Distal colon mucus metabolites in mice after 4 days of antibiotics versus untreated mice

Mice received antibiotics for four days to deplete their gut microbiota, and mucus scraped from the last centimetre of the colon was compared with that of untreated, conventionally colonized mice. Metabolites were profiled by untargeted negative-ion LC-MS. The comparison identifies mucus metabolites that depend on the microbiota in the distal colon, within a study of how microbes shape regional differences along the colon.

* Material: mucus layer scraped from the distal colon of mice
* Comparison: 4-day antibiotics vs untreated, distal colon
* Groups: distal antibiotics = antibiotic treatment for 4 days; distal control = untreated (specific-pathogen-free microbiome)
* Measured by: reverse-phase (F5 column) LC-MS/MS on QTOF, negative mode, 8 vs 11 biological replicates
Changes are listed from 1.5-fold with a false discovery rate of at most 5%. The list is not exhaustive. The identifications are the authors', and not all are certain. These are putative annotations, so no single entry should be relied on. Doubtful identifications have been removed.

Of 106 compounds tested, 7 were higher and 4 lower in “distal antibiotics” than in “distal control”.

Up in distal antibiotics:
Soyasaponin Ba: 18×, 8/8 agree; Sucrose: 4.9×, 8/8 agree; Sorbitol: 4.5×, 8/8 agree; Hypoxanthine: 4.3×, 8/8 agree; Glucuronic acid: 3.4×, 8/8 agree; Gluconic acid: 2.8×, 8/8 agree; Xanthosine: 2.4×, 8/8 agree.

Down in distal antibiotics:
Nicotinic acid: 21×, 8/8 agree; Kynurenic acid: 14×, 8/8 agree; Glycerophosphoric acid: 5.5×, 8/8 agree; 3-(3-Hydroxyphenyl)propanoic acid: 5.3×, 8/8 agree.

Nicotinic acid and kynurenic acid fall most, together with the microbial phenolic acid 3-(3-hydroxyphenyl)propanoic acid. Dietary sugars and sugar alcohols (sucrose, sorbitol) and soyasaponin Ba rise, consistent with reduced bacterial consumption of dietary compounds.